Small molecules in whey of unfermented UHT cow milk used for kefir fermentation

This is ultra-high-temperature pasteurized cow milk (3.5% fat) sampled just before kefir grains were added, serving as the starting point of a kefir fermentation time course. Whey was separated by centrifugation, extracted with hot water and analysed by flow-injection time-of-flight mass spectrometry in negative mode. Compounds were annotated by accurate mass alone, so isomers with the same formula cannot be told apart.

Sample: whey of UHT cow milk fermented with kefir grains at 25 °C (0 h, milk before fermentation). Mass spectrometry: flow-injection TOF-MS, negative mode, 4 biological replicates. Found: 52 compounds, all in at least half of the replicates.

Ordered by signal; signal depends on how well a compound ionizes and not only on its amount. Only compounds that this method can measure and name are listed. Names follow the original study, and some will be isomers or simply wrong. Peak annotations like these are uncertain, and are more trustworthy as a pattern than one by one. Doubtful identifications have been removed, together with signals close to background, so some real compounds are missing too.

- Hexose phosphate
- Hexose
- Hippuric acid
- cis-Aconitic acid or Dehydroascorbic acid
- Uracil
- Orotic acid
- Malic acid or 3-Dehydrothreonic acid
- 3-Methyl-2-oxobutanoic acid or 5-Oxopentanoic acid
- Glycerophosphoethanolamine
- N-Acetylneuraminic acid
- Acetic acid or Glycolaldehyde
- Uric acid
- Pantothenic acid
- Diacetyl or Succinic semialdehyde
- Myristic acid
- Lauric acid
- Biotin
- Pyroglutamic acid
- Pyruvic acid or 3-Oxopropanoic acid
- Creatinine
- Octanoic acid or Valproic acid
- Glycerol 3-phosphate
- Leucine or Isoleucine
- Benzoic acid
- 2-Phosphoglyceric acid or 3-Phosphoglyceric acid
- Tyrosine
- Dihydroxyacetone phosphate or Glyceraldehyde 3-phosphate
- Mannitol or Sorbitol or Galactitol
- Taurine
- Valine or Betaine
- Palmitoleic acid
- Aspartic acid
- N-Acetylhexosamine
- Proline or 3-Acetamidopropanal
- 2-Oxoglutaric acid
- Phenylalanine
- 4-Methyl-2-oxopentanoic acid or 3-Methyl-2-oxopentanoic acid
- Glutamine
- Phosphoserine
- Butyric acid or Acetoin
- Tryptophan
- Histidine
- Nicotinic acid or Isonicotinic acid
- Methionine
- AMP or dGMP or 3'-AMP
- Alanine or beta-Alanine or Sarcosine
- Xanthine
- Fructoselysine
- Glycine
- Threonine or Homoserine or Allothreonine
- Arachidonic acid
- FA 20:3

After sugar-related ions, some of the strongest signals come from orotic acid, hippuric acid, uracil and N-acetylneuraminic acid, all long-recognised constituents of cow milk. Free lauric and myristic acids are also prominent, consistent with milk fat as a source.